## Metabolites of Saccharomyces cerevisiae reference strain BY4743 (positive-mode LC-MS)

The diploid laboratory yeast BY4743, parental background of the yeast deletion collection, was grown and extracted with organic solvent for untargeted reversed-phase LC-MS in positive ion mode. The strain carries auxotrophic marker deletions (such as his3, leu2 and ura3) and serves as the wild-type control for aging-associated deletion strains.

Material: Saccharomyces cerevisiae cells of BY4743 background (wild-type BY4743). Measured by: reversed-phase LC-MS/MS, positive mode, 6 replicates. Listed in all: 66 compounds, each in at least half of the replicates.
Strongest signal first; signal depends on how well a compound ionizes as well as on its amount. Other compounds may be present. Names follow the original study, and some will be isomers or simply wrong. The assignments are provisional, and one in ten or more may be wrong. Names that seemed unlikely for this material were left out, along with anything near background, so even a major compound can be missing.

| Rank | Molecule |
| --- | --- |
| 1 | Phenylalanine |
| 2 | Isoleucine |
| 3 | CAR 2:0 |
| 4 | Arginine |
| 5 | Phytosphingosine |
| 6 | LPC 18:1 |
| 7 | Cyclo(Leu-Pro) |
| 8 | Glycerophosphocholine |
| 9 | Glutathione |
| 10 | AMP |
| 11 | Tyrosine |
| 12 | Lysine |
| 13 | Leu-Pro |
| 14 | Carnitine |
| 15 | Gly-Leu |
| 16 | Adenosine |
| 17 | Gly-Ile |
| 18 | Tryptophan |
| 19 | LPC 16:0 |
| 20 | Methionine |
| 21 | Proline |
| 22 | Valine |
| 23 | LPE 18:1 |
| 24 | Glutathione disulfide |
| 25 | LPE 16:0 |
| 26 | Choline |
| 27 | S-Adenosylhomocysteine |
| 28 | cAMP |
| 29 | Guanosine |
| 30 | Nicotinic acid |
| 31 | 5'-Methylthioadenosine |
| 32 | S-Adenosylmethionine |
| 33 | Histidine |
| 34 | Gly-Val |
| 35 | Gly-Pro |
| 36 | NAD+ |
| 37 | Pyroglutamic acid |
| 38 | Spermidine |
| 39 | Asp-Phe |
| 40 | Hypoxanthine |
| 41 | Guanine |
| 42 | Gly-Tyr |
| 43 | 4-Aminobenzoic acid |
| 44 | GMP |
| 45 | gamma-Glu-Cys |
| 46 | Inosine |
| 47 | Pro-Ile |
| 48 | Pantothenic acid |
| 49 | gamma-Glu-Leu |
| 50 | 4-Methyl-5-thiazoleethanol |
| 51 | Adenosine 3',5'-diphosphate |
| 52 | GABA |
| 53 | N6,N6,N6-Trimethyllysine |
| 54 | Xanthine |
| 55 | Glutamic acid |
| 56 | Ala-Ile |
| 57 | Kynurenine |
| 58 | S-Lactoylglutathione |
| 59 | Tryptophol |
| 60 | Sphinganine |
| 61 | Cytidine |
| 62 | Trehalose |
| 63 | Pyridoxamine |
| 64 | O-Acetylhomoserine |
| 65 | Histidinol |
| 66 | NMN |

Free amino acids, led by phenylalanine and isoleucine, top the list together with acetylcarnitine and arginine. Many small dipeptides and the cyclic dipeptide cyclo(Leu-Pro) are detected, as are glutathione, its disulfide and the methyl-cycle metabolites S-adenosylmethionine and S-adenosylhomocysteine.